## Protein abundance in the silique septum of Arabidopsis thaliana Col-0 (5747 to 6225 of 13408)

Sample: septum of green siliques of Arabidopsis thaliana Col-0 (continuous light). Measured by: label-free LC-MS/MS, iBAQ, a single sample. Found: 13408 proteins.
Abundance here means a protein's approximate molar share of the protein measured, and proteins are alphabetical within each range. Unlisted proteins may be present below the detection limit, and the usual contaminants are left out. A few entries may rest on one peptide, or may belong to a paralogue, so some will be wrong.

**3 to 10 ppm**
gene_name	protein_name
4CLL4	OPC-6:CoA ligase
AAP6	Amino acid permease 6
ABCB6	ABC transporter B family member 6
ABCG29	ABC transporter G family member 29
ABCI20	ABC transporter I family member 20
ABF2	ABSCISIC ACID-INSENSITIVE 5-like protein 5
ACD11	Accelerated cell death 11
ADF4	Actin-depolymerizing factor 4
ADPG2	Polygalacturonase ADPG2
AFPH2	AFP homolog 2
AGD7	ADP-ribosylation factor GTPase-activating protein AGD7
AHASS1	Acetolactate synthase small subunit 1, chloroplastic
AHB2	Anaerobic nitrite reductase AHB2
AHL7	AT-hook motif nuclear-localized protein 7
AHP2	Histidine-containing phosphotransfer protein 2
AIPP3	ASI1-immunoprecipitated protein 3
AL2	PHD finger protein ALFIN-LIKE 2
ALA3	Phospholipid-transporting ATPase 3
AMSH3	AMSH-like ubiquitin thioesterase 3
AN	C-terminal binding protein AN
AO1	Primary amine oxidase 1
AOX1C	Ubiquinol oxidase 1c, mitochondrial
APC3	Calcium-dependent mitochondrial ATP-magnesium/phosphate carrier protein 3
APK4	Adenylyl-sulfate kinase 4, chloroplastic
APRF1	Protein ANTHESIS POMOTING FACTOR 1
APUM6	Pumilio homolog 6, chloroplastic
APY1	Apyrase 1
ARC6	Protein ACCUMULATION AND REPLICATION OF CHLOROPLASTS 6, chloroplastic
ARID3	AT-rich interactive domain-containing protein 3
ARL8C	ADP-ribosylation factor-like protein 8c
ARO2	
ARP5	Actin-related protein 5
ASB1	Anthranilate synthase beta subunit 1, chloroplastic
At1g01730	T1N6.14 protein
At1g02813	Uncharacterized protein
At1g03900	Uncharacterized protein At1g03900
At1g04430	Probable methyltransferase PMT8
At1g04900	Protein arginine methyltransferase NDUFAF7
At1g06060	LisH and RanBPM domains containing protein
At1g06900	Nardilysin-like
At1g07470	Uncharacterized protein
At1g07970	Cytochrome B561, amino-terminal protein
AT1G10300	
At1g12830	F13K23.8 protein
At1g15540	2-oxoglutarate-dependent dioxygenase-like protein
At1g16560	Post-GPI attachment to proteins factor 3
At1g16960	DC-UbP/UBTD2 N-terminal domain-containing protein
At1g20770	Vacuolar ATPase assembly protein VMA22
At1g21000	(thale cress) hypothetical protein
At1g22960	Pentatricopeptide repeat-containing protein At1g22960, mitochondrial
At1g23120	Polyketide cyclase/dehydrase and lipid transport superfamily protein
At1g26750	Small ribosomal subunit protein mS23
At1g27300	F17L21.9
At1g27435	Uncharacterized protein
At1g28150	UPF0426 protein At1g28150, chloroplastic
At1g30070	Calcyclin-binding protein
At1g31130	Polyadenylate-binding protein 1-B-binding protein
At1g32160	At1g32160/F3C3_6
At1g33270	Patatin
At1g44770	At1g44770
At1g55840	At1g55840/F14J16_2
At1g58110	Basic-leucine zipper (BZIP) transcription factor family protein
At1g59710	Actin cross-linking protein (DUF569)
At1g62870	F16P17.2 protein
At1g65000	At1g65000
At1g66900	(thale cress) hypothetical protein
At1g67410	Exostosin family protein
AT1G67580	
At1g68650	GDT1-like protein 5
At1g69020	Prolyl endopeptidase
At1g70190	F20P5.9 protein
At1g72020	TonB-dependent heme receptor A
At1g73350	Ankyrin repeat protein
At1g75460	ATP-dependent protease La (LON) domain protein
At1g77550	At1g77550
At1g77840	Probable eukaryotic translation initiation factor 5-2
At1g78260	RNA-binding (RRM/RBD/RNP motifs) family protein
At1g78520	Carbohydrate-binding X8 domain superfamily protein
At2g03430	Putative ankyrin
At2g04570	GDSL esterase/lipase At2g04570
At2g04940	Phospholipid scramblase
At2g15240	At2g15240/F15A23.2
At2g15270	PRKR-interacting protein 1
At2g20390	Cytochrome oxidase complex assembly protein
At2g20870	Putative cell wall protein
At2g22400	Uncharacterized protein At2g22400
At2g23900	Putative polygalacturonase
At2g24330	Uncharacterized protein At2g24330
At2g26340	Expressed protein
At2g27000	CYP705A8
At2g27260	(thale cress) hypothetical protein
At2g27900	AT2G27900 protein
At2g31710	Vacuolar ATPase assembly integral membrane protein VMA21 homolog
At2g33630	3-beta hydroxysteroid dehydrogenase/isomerase domain-containing protein
At2g34530	Transmembrane protein
At2g34560	(thale cress) hypothetical protein
At2g35900	Mal d 1-associated protein
At2g37680	Glucose-induced degradation-like protein
At2g38790	Uncharacterized protein At2g38790
At2g40980	At2g40980
At2g43540	At2g43540
At2g44250	tRNA-splicing ligase, putative (DUF239)
At2g44360	Ecotropic viral integration site protein
At3g01560	Proline-rich receptor-like kinase, putative (DUF1421)
At3g01590	glucose-6-phosphate 1-epimerase
At3g01930	Major facilitator superfamily protein
At3g02650	Small ribosomal subunit protein mS80 (rPPR6)
At3g02910	Putative gamma-glutamylcyclotransferase At3g02910
At3g03010	peptidyl-tRNA hydrolase
At3g04500	(thale cress) hypothetical protein
At3g05180	GDSL esterase/lipase At3g05180
AT3G05990	
AT3G06670	
At3g06770	Pectin lyase-like superfamily protein
At3g07690	Glycerol-3-phosphate dehydrogenase [NAD(+)] At3g07690, cytosolic
At3g07810	Putative RNA-binding protein
At3g09860	Uncharacterized protein
At3g09890	(thale cress) hypothetical protein
At3g10020	Plant/protein
At3g11880	AT3g11880/F26K24_17
At3g12030	Calcium load-activated calcium channel
At3g12370	Large ribosomal subunit protein uL10c
At3g15160	AP-5 complex subunit zeta-1
AT3G15480	
At3g16200	DNA-directed RNA polymerase subunit beta
At3g18240	Small ribosomal subunit protein mS35 mitochondrial conserved domain-containing protein
At3g19508	LYR motif-containing protein At3g19508
At3g22860	Eukaryotic translation initiation factor 3 subunit C
At3g27390	Uncharacterized membrane protein At3g27390
At3g28100	WAT1-related protein At3g28100
At3g33530	Transducin family protein / WD-40 repeat family protein
At3g47850	tRNA (Ile)-lysidine synthase
At3g50790	Putative LEA protein
At3g51010	(thale cress) hypothetical protein
At3g51580	(thale cress) hypothetical protein
At3g51660	LS1-like protein
At3g54290	At3g54290
At3g55605	At3g55605
At3g57380	Glycosyltransferase family 61 protein
At3g62140	FAM192A/Fyv6 N-terminal domain-containing protein
At3g62180	Plant invertase/pectin methylesterase inhibitor superfamily protein
At3g62240	Putative zinc-finger protein
At4g00560	NAD(P)-binding Rossmann-fold superfamily protein
At4g00750	Probable methyltransferase PMT15
At4g01430	WAT1-related protein At4g01430
At4g05090	Putative 3'(2'),5'-bisphosphate nucleotidase, mitochondrial
At4g05150	Uncharacterized protein AT4g05150
At4g07390	Mannose-P-dolichol utilization defect 1 protein homolog 2
At4g08960	Serine/threonine-protein phosphatase 2A activator
At4g09760	Probable choline kinase 3
At4g11060	Single-stranded DNA-binding protein, mitochondrial
At4g11440	Mitochondrial substrate carrier family protein
At4g12300	Cytochrome P450
At4g13270	Uncharacterized protein AT4g13270
At4g14276	Defensin-like protein 21
At4g14615	Uncharacterized protein
At4g15520	tRNA/rRNA methyltransferase SpoU type domain-containing protein
At4g15640	Adenylyl cyclase
At4g15930	Dynein light chain
AT4G15960	
At4g16580	Probable protein phosphatase 2C 55
At4g17280	Cytochrome b561 and DOMON domain-containing protein At4g17280
At4g17560	Large ribosomal subunit protein bL19cz
At4g18230	UDP-N-acetylglucosamine transferase subunit ALG14
At4g19450	Major facilitator superfamily protein
At4g19820	Glycosyl hydrolase family protein with chitinase insertion domain-containing protein
At4g24730	Manganese-dependent ADP-ribose/CDP-alcohol diphosphatase
At4g25180	At4g25180
At4g25660	At4g25660
At4g26130	AT4g26130/F20B18_240
At4g26310	Elongation factor P (EF-P) family protein
At4g26550	Vesicle transport protein
At4g28820	At4g28820
At4g30900	Endonuclease/exonuclease/phosphatase domain-containing protein
At4g31115	DUF1997 family protein, putative (DUF1997)
At4g31170	non-specific serine/threonine protein kinase
At4g32870	At4g32870
At4g32920	Uncharacterized protein AT4g32920
At4g33480	At4g33480
At4g33740	Myb-like protein X
At4g33820	Endo-1,4-beta-xylanase 5-like
At4g36530	AT4G36530 protein
AT4G36790	
At4g36960	RRM domain-containing protein
At4g38640	Choline transporter-like protein
At4g38890	tRNA-dihydrouridine(47) synthase [NAD(P)(+)]-like
At4g39480	Alkane hydroxylase MAH1-like
At5g01460	LIMR family protein At5g01460
At5g04600	(thale cress) hypothetical protein
At5g05210	AT5g05210/K2A11_8
At5g05710	PH domain-containing protein
At5g06110	Cell division related protein-like
At5g06480	At5g06480
At5g09390	OCRE domain-containing protein
At5g11730	At5g11730
At5g11840	YCF36, putative (DUF1230)
At5g12980	Uncharacterized protein At5g12980
At5g16060	COX assembly mitochondrial protein
At5g16410	HXXXD-type acyl-transferase family protein
At5g16730	WEB family protein At5g16730, chloroplastic
At5g17060	ADP-ribosylation factor
At5g17210	Transmembrane protein
At5g17280	(thale cress) hypothetical protein
At5g18850	Low-density receptor-like protein
At5g19680	Protein phosphatase 1 regulatory inhibitor subunit PPP1R7 homolog
At5g20050	Probable receptor-like protein kinase At5g20050
At5g22140	FAD/NAD(P)-binding oxidoreductase family protein
At5g22480	Zinc finger ZPR1-type domain-containing protein
At5g27450	Mevalonate kinase
At5g27560	DUF1995 domain protein, putative (DUF1995)
At5g30490	(thale cress) hypothetical protein
At5g35735	Cytochrome b561 and DOMON domain-containing protein At5g35735
AT5G36739	
At5g38060	Carboxypeptidase
At5g38840	FHA domain-containing protein
At5g40080	Uncharacterized protein
At5g40640	Transmembrane protein
At5g42660	TOD1/MUCI70 glycosyltransferase-like domain-containing protein
AT5G42760	
At5g44410	Berberine bridge enzyme-like 27
At5g44710	Small ribosomal subunit protein mS33
At5g44860	(thale cress) hypothetical protein
At5g46230	Uncharacterized protein At5g46230
AT5G47420	
At5g47570	NADH dehydrogenase [ubiquinone] 1 beta subcomplex subunit 8, mitochondrial
At5g49110	Fanconi anemia group I-like protein
At5g49210	AT5g49210/K21P3_8
At5g52980	ATPase, vacuolar ER assembly factor, Vma12
At5g55050	GDSL esterase/lipase At5g55050
AT5G55210	
At5g57200	Putative clathrin assembly protein At5g57200
AT5G58740	
At5g61310	Probable cytochrome c oxidase subunit 5C-3
At5g62340	(thale cress) hypothetical protein
At5g63280	(thale cress) hypothetical protein
At5g64130	(thale cress) hypothetical protein
At5g65205	AT5g10050/T31P16_40
At5g66590	(thale cress) hypothetical protein
At5g66950	Uncharacterized protein At5g66950
ATG16	Autophagy-related protein 16
ATG4B	Cysteine protease ATG4b
ATMAP4K	
ATP23	Mitochondrial inner membrane protease ATP23
AZF2	Zinc finger protein AZF2
B'KAPPA	Serine/threonine protein phosphatase 2A 57 kDa regulatory subunit B' kappa isoform
BBD1	Bifunctional nuclease 1
BGLU25	Probable inactive beta-glucosidase 25
BGLU30	Beta-glucosidase 30
BHLH128	Transcription factor bHLH128
BIO3-BIO1	Bifunctional dethiobiotin synthetase/7,8-diamino-pelargonic acid aminotransferase, mitochondrial
BSK3	Serine/threonine-protein kinase BSK3
BZIP16	bZIP transcription factor 16
CALS12	Callose synthase 12
CAN1	Staphylococcal-like nuclease CAN1
CAT4	Cationic amino acid transporter 4, vacuolar
CAT8	Cationic amino acid transporter 8, vacuolar
CCC1	Cation-chloride cotransporter 1
CCR4-4	Carbon catabolite repressor protein 4 homolog 4
CDKC-2	Cyclin-dependent kinase C-2
CHUP1	Protein CHUP1, chloroplastic
CHX25	Cation/H(+) antiporter 25
CIP7	COP1-interacting protein 7
CKL3	Casein kinase 1-like protein 3
COBL4	COBRA-like protein 4
COBL8	COBRA-like protein 8
CP1	Calcium-binding protein CP1
CPK1	Calcium-dependent protein kinase 1
CPK13	Calcium-dependent protein kinase 13
CPRD49	GDSL esterase/lipase CPRD49
CPSF30	30-kDa cleavage and polyadenylation specificity factor 30
CRK1	CDPK-related kinase 1
CRK17	Cysteine-rich receptor-like protein kinase 17
CRK4	CDPK-related kinase 4
CRWN3	Protein CROWDED NUCLEI 3
CRY1	Cryptochrome-1
CSN6B	COP9 signalosome complex subunit 6b
CSTF50	Cleavage stimulation factor subunit 50
CTN	Splicing factor Cactin
CYP21-1	Peptidyl-prolyl cis-trans isomerase CYP21-1
CYP23	Peptidyl-prolyl cis-trans isomerase CYP23
CYP65	Peptidyl-prolyl cis-trans isomerase CYP65
CYP72A7	
CYP94C1	Cytochrome P450 94C1
CYP96A15	Alkane hydroxylase MAH1
CYSTM9	Protein CYSTEINE-RICH TRANSMEMBRANE MODULE 9
DCP2	mRNA-decapping enzyme subunit 2
DGAT1	Diacylglycerol O-acyltransferase 1
DHDPS1	4-hydroxy-tetrahydrodipicolinate synthase 1, chloroplastic
DHS	Deoxyhypusine synthase
DXO1	NAD-capped RNA hydrolase DXO1
ECA3	Calcium-transporting ATPase 3, endoplasmic reticulum-type
ECT1	YTH domain-containing protein ECT1
EER5	Enhanced ethylene response protein 5
EIF4G	Eukaryotic translation initiation factor 4G
EIN2	Ethylene-insensitive protein 2
emb1129	
EMB2761	Threonine--tRNA ligase, chloroplastic/mitochondrial 2
EML4	Protein EMSY-LIKE 4
ENDO5	Endonuclease 5
ERD3	Probable methyltransferase PMT21
ERECTA	LRR receptor-like serine/threonine-protein kinase ERECTA
EREL1	PX domain-containing protein EREL1
ESP3	Pre-mRNA-splicing factor ATP-dependent RNA helicase DEAH1
EXO70B1	Exocyst complex component EXO70B1
EYA	Protein phosphatase EYA
FACT	Fatty alcohol:caffeoyl-CoA acyltransferase
FKBP17-1	Peptidyl-prolyl cis-trans isomerase FKBP17-1, chloroplastic
FKBP42	Peptidyl-prolyl cis-trans isomerase FKBP42
FLA14	Fasciclin-like arabinogalactan protein 14
FLA3	Fasciclin-like arabinogalactan protein 3
FOLB2	Dihydroneopterin aldolase 2
FPGS2	Folylpolyglutamate synthase
FTSH12	ATP-dependent zinc metalloprotease FTSH 12, chloroplastic
FTSH9	ATP-dependent zinc metalloprotease FTSH 9, chloroplastic
FTSHI3	Probable inactive ATP-dependent zinc metalloprotease FTSHI 3, chloroplastic
GAUT13	Probable galacturonosyltransferase 13
GCP3	Gamma-tubulin complex component 3
GLIP7	GDSL esterase/lipase 7
GNA1	Glucosamine 6-phosphate N-acetyltransferase
GRIK2	Serine/threonine-protein kinase GRIK2
GRIP	Protein GRIP
GSTU24	Glutathione S-transferase U24
GT-2	Trihelix transcription factor GT-2
GTL1	Trihelix transcription factor GTL1
HIPP06	Heavy metal-associated isoprenylated plant protein 6
HLL	Large ribosomal subunit protein uL14my
HPTG1	Hydroxyproline O-galactosyltransferase HPGT1
HSFB2B	Heat stress transcription factor B-2b
HXK3	Hexokinase-3
IMPDH	Inosine-5'-monophosphate dehydrogenase 1
IP5P15	Type II inositol polyphosphate 5-phosphatase 15
IPI:B2	
IPS2	Inositol-3-phosphate synthase isozyme 2
IQD31	Protein IQ-DOMAIN 31
IRX14	Beta-1,4-xylosyltransferase IRX14
IRX9	Beta-1,4-xylosyltransferase IRX9
JAL13	Jacalin-related lectin 13
JMJ14	Lysine-specific demethylase JMJ14
KIN1	Stress-induced protein KIN1
KIN8B	Kinesin-like protein KIN-8B
KLCR2	Protein KINESIN LIGHT CHAIN-RELATED 2
KTI12	Protein KTI12 homolog
LAC16	Laccase-16
LARP6A	La-related protein 6A
LIG1	DNA ligase 1
LIL3.1	Light-harvesting complex-like protein 3 isotype 1, chloroplastic
LIL3.2	Light-harvesting complex-like protein 3 isotype 2, chloroplastic
LIP1	Lipoyl synthase, mitochondrial
LIP4	GDSL esterase/lipase LIP-4
LOX5	Linoleate 9S-lipoxygenase 5
LPXC5	
LRX7	Leucine-rich repeat extensin-like protein 7
LSG1-1	GTPase LSG1-1
LSH7	Protein LIGHT-DEPENDENT SHORT HYPOCOTYLS 7
LSM3A	Sm-like protein LSM3A
LSM5	Sm-like protein LSM5
LTP9	Non-specific lipid-transfer protein 9
LYM3	LysM domain-containing GPI-anchored protein 3
MBD6	Methyl-CpG-binding domain-containing protein 6
MCU2	Calcium uniporter protein 2, mitochondrial
MED16	Mediator of RNA polymerase II transcription subunit 16
MED20A	Mediator of RNA polymerase II transcription subunit 20a
MED8	Mediator of RNA polymerase II transcription subunit 8
MENB	1,4-dihydroxy-2-naphthoyl-CoA synthase, peroxisomal
MES1	Methylesterase 1
MES18	Methylesterase 18
MLP31	MLP-like protein 31
MORF5	Multiple organellar RNA editing factor 5, chloroplastic/mitochondrial
MOS14	Transportin MOS14
MPT2	Mitochondrial phosphate carrier protein 2, mitochondrial
MSI3	WD-40 repeat-containing protein MSI3
MTPC4	Metal tolerance protein C4
MYB5	Transcription repressor MYB5
NAA25	N-terminal acetyltransferase B complex auxiliary subunit NAA25
NADK2	NAD kinase 2, chloroplastic
NANA	Aspartic proteinase NANA, chloroplast
NET2D	Protein NETWORKED 2D
NHL2	NDR1/HIN1-like protein 2
NPF2.9	Protein NRT1/ PTR FAMILY 2.9
NPF4.1	Protein NRT1/ PTR FAMILY 4.1
NRAMP1	Metal transporter Nramp1
NRPB7	DNA-directed RNA polymerase II subunit 7
NUP1	Nuclear pore complex protein NUP1
NUP133	Nuclear pore complex protein NUP133
NUP43	Nuclear pore complex protein NUP43
NUP93B	Nuclear pore complex protein NUP93B
OFUT1	O-fucosyltransferase 1
OR	Protein ORANGE, chloroplastic
ORP3B	Oxysterol-binding protein-related protein 3B
OXA1L	Mitochondrial inner membrane protein OXA1-like
PAM68	Protein PAM68, chloroplastic
PAO5	Probable polyamine oxidase 5
PAP21	Purple acid phosphatase 21
PAPS1	Nuclear poly(A) polymerase 1
PCNA2	Proliferating cell nuclear antigen 2
PDPK1	3-phosphoinositide-dependent protein kinase 1
PER51	Peroxidase 51
PER54	Peroxidase 54
PER70	Peroxidase 70
PEX3	Pollen-specific leucine-rich repeat extensin-like protein 3
PHOT2	Phototropin-2
PIN3	Auxin efflux carrier component 3
PIP2-8	Probable aquaporin PIP2-8
PME46	Probable pectinesterase/pectinesterase inhibitor 46
PME64	Probable pectinesterase/pectinesterase inhibitor 64
PME8	Probable pectinesterase 8
POT11	Potassium transporter 11
PP16-2	16 kDa phloem protein 2
PP2A5	Serine/threonine-protein phosphatase PP2A-5 catalytic subunit
PPX1	Serine/threonine-protein phosphatase PP-X isozyme 1
PRFB2	Peptide chain release factor PrfB2, chloroplastic
PRORP3	Proteinaceous RNase P 3
PROT1	Proline transporter 1
PSA3	Photosystem I assembly factor PSA3, chloroplastic
PSB27-2	Photosystem II D1 precursor processing protein PSB27-H2, chloroplastic
PUB11	U-box domain-containing protein 11
PUB13	U-box domain-containing protein 13
PUP11	Probable purine permease 11
PUX13	Plant UBX domain-containing protein 13
RABG3D	Ras-related protein RABG3d
RBG3	Glycine-rich RNA-binding protein 3, mitochondrial
RBP47C	Polyadenylate-binding protein RBP47C
RFC4	Replication factor C subunit 4
RFC5	Replication factor C subunit 5
RIBA2	Monofunctional riboflavin biosynthesis protein RIBA 2, chloroplastic
RLK902	Probable inactive receptor kinase RLK902
RPA1A	Replication protein A 70 kDa DNA-binding subunit A
RPK2	LRR receptor-like serine/threonine-protein kinase RPK2
RPL2-C	Large ribosomal subunit protein uL2my, C-terminal part
RPN8B	26S proteasome non-ATPase regulatory subunit 7 homolog B
RPS17D	Small ribosomal subunit protein eS17w
RPS25D	Small ribosomal subunit protein eS25x
RRP41	Exosome complex component RRP41 homolog
RUS2	Protein root UVB sensitive 2, chloroplastic
SAC9	Probable phosphoinositide phosphatase SAC9
SAT2	Serine acetyltransferase 2
SBT1.5	Subtilisin-like protease SBT1.5
SCPL43	Serine carboxypeptidase-like 43
SEC3A	Exocyst complex component SEC3A
SHM7	Serine hydroxymethyltransferase 7
SIA1	Sialyltransferase-like protein 1
SMT1	Cycloartenol-C-24-methyltransferase
SMU2	Suppressor of mec-8 and unc-52 protein homolog 2
SPHK1	Sphingosine kinase 1
SPP3B	Probable sucrose-phosphatase 3b
STIPL1	Septin and tuftelin-interacting protein 1 homolog 1
STY46	Serine/threonine-protein kinase STY46
SUGTL5	Sugar transporter ERD6-like 12
SWEETIE	Protein SWEETIE
TENA_E	Bifunctional TENA-E protein
TFCE	Tubulin-folding cofactor E
THO5B	THO complex subunit 5B
TOM1	Tobamovirus multiplication protein 1
TOP1A	DNA topoisomerase 1 alpha
TRM112A	Multifunctional methyltransferase subunit TRM112 homolog A
TSBtype2	
TUBA6	Tubulin alpha-6 chain
UBC5	Ubiquitin-conjugating enzyme E2 5
UBP10	Ubiquitin carboxyl-terminal hydrolase 10
UGD1	UDP-glucose 6-dehydrogenase 1
UGT71D1	UDP-glycosyltransferase 71D1
UGT85A7	UDP-glycosyltransferase 85A7
UKL4	Uridine kinase-like protein 4
UPF3	Regulator of nonsense transcripts UPF3
UXS4	UDP-glucuronic acid decarboxylase 4
VIII-1	Myosin-1
VPS15	Serine/threonine-protein kinase VPS15
VPS20.1	Vacuolar protein sorting-associated protein 20 homolog 1
VPS25	Vacuolar protein sorting-associated protein 25
WAVH2	Probable E3 ubiquitin-protein ligase WAVH2
WDR26	WD repeat-containing protein 26 homolog
XI-2	Myosin-6
XI-E	Myosin-11
XTH18	Probable xyloglucan endotransglucosylase/hydrolase protein 18
XXT5	Probable xyloglucan 6-xylosyltransferase 5
ycf2-A	Protein Ycf2
YCF54	Protein YCF54, chloroplastic
ZFN2	Zinc finger CCCH domain-containing protein 26
ZFWD2	Zinc finger CCCH domain-containing protein 63